## PC O-18:0_16:0

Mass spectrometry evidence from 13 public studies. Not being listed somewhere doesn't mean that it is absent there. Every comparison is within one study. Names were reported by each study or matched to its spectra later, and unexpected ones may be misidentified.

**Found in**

HCT116 cells (Homo sapiens)  1 study
blood serum (Homo sapiens)  1 study
HEK293T cells (Homo sapiens)  1 study
NCI-H460 cells (Homo sapiens)  1 study
SH-SY5Y cells (Homo sapiens)  1 study
blood plasma (Homo sapiens)  1 study
SW1990 cells (Homo sapiens)  1 study
liver (Mus musculus)  1 study
heart (Mus musculus)  1 study
spleen B cells (Mus musculus)  1 study
kidney (Mus musculus)  1 study
cerebral cortex (Mus musculus)  1 study

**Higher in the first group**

alcohol-induced ONFH stage III/IV vs healthy controls [blood plasma of adult humans]: 2-fold (n=13)
traumatic ONFH stage III/IV vs healthy controls [blood plasma of adult humans]: 1.7-fold (n=32)
high-fat diet vs normal control chow [kidneys of 8-month-old female C57BL/6J mice]: 1.5-fold (n=3)

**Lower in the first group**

ECI2 overexpression vs negative control vector [human HCT116 colorectal cancer cells]: 2.8-fold (n=3)
two-hit HFpEF (high-fat diet + L-NAME) vs control [heart tissue of mice]: 1.5-fold (n=3)